Metabolites identified in human feces by positive-mode reverse-phase LC-MS

Fecal samples from patients with bullous pemphigoid, an autoimmune blistering disease of the skin, and from healthy controls were extracted and analysed by untargeted reverse-phase liquid chromatography with high-resolution mass spectrometry. This list gives the compounds identified in positive ionisation mode across all samples together. Identifications are based on accurate mass and fragment spectra matched against public and in-house libraries.

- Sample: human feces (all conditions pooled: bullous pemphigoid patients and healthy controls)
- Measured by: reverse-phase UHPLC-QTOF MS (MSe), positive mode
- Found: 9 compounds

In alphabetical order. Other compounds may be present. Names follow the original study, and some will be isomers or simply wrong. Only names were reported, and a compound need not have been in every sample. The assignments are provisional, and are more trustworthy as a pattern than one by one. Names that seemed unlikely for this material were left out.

- 9,10-DiHOME
- Hypoxanthine
- Ile-Thr
- Ile-Val
- MG 16:0
- Pantothenic acid
- Pipecolic acid
- Sphinganine
- Val-Leu

Several of the identified compounds are short dipeptides containing branched-chain amino acids, as would be expected from incomplete protein digestion. The rest include pipecolic acid, a lysine breakdown product, along with pantothenic acid, hypoxanthine, a monoacylglycerol and the sphingoid base sphinganine.